**TG 17:1_32:1**

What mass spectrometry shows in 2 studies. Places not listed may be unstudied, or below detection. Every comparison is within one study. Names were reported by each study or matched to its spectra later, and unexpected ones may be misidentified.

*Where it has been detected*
- blood serum (Homo sapiens) [1 study]
- blood plasma (Homo sapiens) [1 study]

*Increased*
- EDTA blood plasma of adults | 6-month convalescence vs acute COVID-19 | 1.5× (n=117)